**Small molecules in serum-free DMEM conditioned by Enterococcus faecium (LC-MS, negative mode)**

Enterococcus faecium was grown to mid-log phase, washed, and incubated in serum-free DMEM for 48 hours at 37 °C. After the bacteria were removed by centrifugation and 0.22 µm filtration, this medium was kept as a microbial product to be tested for stimulating anti-tumour immunity. Negative-mode reverse-phase LC-MS was used to detect its small molecules.

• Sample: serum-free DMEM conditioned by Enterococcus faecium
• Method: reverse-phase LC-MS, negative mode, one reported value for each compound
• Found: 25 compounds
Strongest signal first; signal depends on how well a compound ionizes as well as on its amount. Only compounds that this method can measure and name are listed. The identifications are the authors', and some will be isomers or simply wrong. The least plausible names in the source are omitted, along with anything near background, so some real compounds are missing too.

rank,compound
1,Pyroglutamic acid
2,2-Hydroxyisocaproic acid
3,Gluconic acid
4,Pantothenic acid
5,Glutathione
6,Succinic acid
7,Folic acid
8,Glutamine
9,Pyridoxine
10,Glutamic acid
11,Phenyllactic acid
12,Phenylalanine
13,N-Acetylornithine
14,Citramalic acid
15,Tryptophan
16,Glucose 6-phosphate
17,2-Oxoglutaric acid
18,Leucine
19,Malic acid
20,N-Acetylglutamic acid
21,Carbamoylaspartic acid
22,Aspartic acid
23,Nicotinic acid
24,Glucose
25,Ketoleucine

Besides medium vitamins and amino acids, the list includes gluconic acid, glutathione and 2-hydroxyisocaproic acid, which point to bacterial metabolism or release. Pyroglutamic acid can arise non-enzymatically from glutamine, and intensity-based ranking is also shaped by how well each compound ionizes.